Title: Galactopyranose

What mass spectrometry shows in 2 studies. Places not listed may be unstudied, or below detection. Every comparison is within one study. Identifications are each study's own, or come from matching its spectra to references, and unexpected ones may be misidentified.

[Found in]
cultured cells (Chlamydomonas reinhardtii) — 1 study
spike (Triticum aestivum) — 1 study

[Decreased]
deoxynivalenol vs water mock at 24 h, near-isogenic line C3 [treated spikelets with rachis from flowering ears of Triticum aestivum]: 1.6x (n=5)